## Targeted GC-MS metabolites in Lactococcus lactis-fermented cow milk whey at inoculation with Acetobacter fabarum

Sterile whey from cow milk fermented for 72 hours by Lactococcus lactis was inoculated with Acetobacter fabarum, an acetic acid bacterium isolated from kefir, and sampled immediately. Acetobacter species grow poorly in milk itself but can use compounds left by lactic acid bacteria. This sample is the baseline of the secondary fermentation and was measured by targeted GC-MS with a ribitol internal standard.

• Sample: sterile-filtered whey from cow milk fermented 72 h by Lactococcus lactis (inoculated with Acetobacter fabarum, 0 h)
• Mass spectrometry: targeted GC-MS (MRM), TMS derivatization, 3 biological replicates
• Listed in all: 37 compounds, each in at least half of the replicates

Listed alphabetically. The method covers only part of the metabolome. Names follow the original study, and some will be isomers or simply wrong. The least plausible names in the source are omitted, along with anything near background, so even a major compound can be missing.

• 2-Hydroxyglutaric acid
• 2-Oxoglutaric acid
• 4-Hydroxyproline
• Alanine
• Aspartic acid
• beta-Alanine
• Citric acid
• Fructose
• GABA
• Galactose
• Glucaric acid
• Gluconic acid
• Glutamic acid
• Glycerol
• Glycerol 3-phosphate
• Glycine
• Isoleucine
• Lactic acid
• Leucine
• Lysine
• Malic acid
• myo-Inositol
• Ornithine
• Pantothenic acid
• Phenylalanine
• Proline
• Putrescine
• Pyroglutamic acid
• Pyruvic acid
• Serine
• Succinic acid
• Threonine
• Tryptophan
• Tyrosine
• Uracil
• Urea
• Valine

Because it was taken at the moment of inoculation, the composition mainly reflects the L. lactis whey, including lactic acid, GABA and pyruvic acid.